**PC 18:1_20:3**

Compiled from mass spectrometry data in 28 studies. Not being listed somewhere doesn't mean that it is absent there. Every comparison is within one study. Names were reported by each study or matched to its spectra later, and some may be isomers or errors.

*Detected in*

* blood serum (Homo sapiens) [3 studies]
* liver (Mus musculus) [3 studies]
* blood plasma (Homo sapiens) [2 studies]
* blood (Homo sapiens) [1 study]
* bronchoalveolar lavage fluid (Homo sapiens with Mycoplasma pneumoniae) [1 study]
* HEK293T cells (Homo sapiens) [1 study]
* iPSC-derived brain organoids (Homo sapiens) [1 study]
* breast cancer xenograft (Homo sapiens with Mus musculus) [1 study]
* breast cancer xenograft (Homo sapiens with Mus musculus with Gallus gallus) [1 study]
* biliary organoids (Homo sapiens) [1 study]
* cortical organoids (Homo sapiens) [1 study]
* HepG2 cells (Homo sapiens) [1 study]
* cerebral cortex (Homo sapiens) [1 study]
* breast cancer cell lines (Homo sapiens) [1 study]
* blood plasma (Mus musculus) [1 study]
* hematopoietic stem cells (Mus musculus) [1 study]
* colon (Mus musculus) [1 study]
* C2C12 cells (Mus musculus) [1 study]
* milk (Mus musculus) [1 study]
* kidney (Mus musculus) [1 study]
* skin (Mus musculus) [1 study]
* retina (Mus musculus) [1 study]
* brain (Rattus norvegicus) [1 study]
* cecal content (Sus scrofa) [1 study]
* backfat (Sus scrofa) [1 study]

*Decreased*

* middle cerebral artery occlusion stroke vs sham surgery, in brain of rats: 2.2× (n=6)
* chick CAM engraftment vs ex vivo slice culture, day 9, in human primary triple-negative breast cancer patient-derived xenograft tumour tissue: 1.8× (n=3)
* palmitate (0.25 mM, 24 h) vs untreated, in human HepG2 hepatoma cells: 2.7× (n=3)
* high-fat diet vs normal control chow, in kidneys of 8-month-old female C57BL/6J mice: 1.8× (n=3)